# Particulate (>0.7 µm) metabolites at 175–930 m compared with the upper 150 m in the western Atlantic Ocean

Seawater from stations along a western Atlantic transect was filtered through GF/F filters to collect particles larger than about 0.7 µm. Samples from the twilight zone, between roughly 175 and 930 m, were compared with samples from the sunlit upper 150 m. A targeted LC-MS/MS panel quantified vitamins, amino acids, nucleosides and osmolytes, expressed per litre of seawater filtered.

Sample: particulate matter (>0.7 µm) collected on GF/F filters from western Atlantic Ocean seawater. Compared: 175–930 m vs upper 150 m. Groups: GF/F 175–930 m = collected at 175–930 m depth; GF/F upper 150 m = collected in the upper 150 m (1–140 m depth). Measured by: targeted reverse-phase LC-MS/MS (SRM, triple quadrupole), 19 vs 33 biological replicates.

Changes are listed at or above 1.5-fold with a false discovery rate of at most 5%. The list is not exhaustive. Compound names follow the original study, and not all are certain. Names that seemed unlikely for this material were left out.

Of 10 compounds compared, none was higher and 9 lower in “GF/F 175–930 m” than in “GF/F upper 150 m”.

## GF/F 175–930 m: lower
- Dimethylsulfoniopropionate — 25×, 6/6 agree
- Proline — 12×, 4/4 agree
- Guanine — 9.7×, 19/19 agree
- AMP — 9.3×, 9/9 agree
- Tryptophan — 6.8×, 14/15 agree
- Betaine — 5.5×, 5/6 agree
- Adenosine — 4.1×, 3/3 agree
- Inosine — 3.8×, 7/7 agree
- Phenylalanine — 3.4×, 16/18 agree

The strongest drop is in dimethylsulfoniopropionate, with glycine betaine also lower; both are osmolytes made abundantly by phytoplankton, which are scarce below the sunlit layer. The lower levels of proline, tryptophan and phenylalanine, of guanine, AMP, adenosine and inosine also track the smaller particulate biomass at depth, since values are per volume of seawater.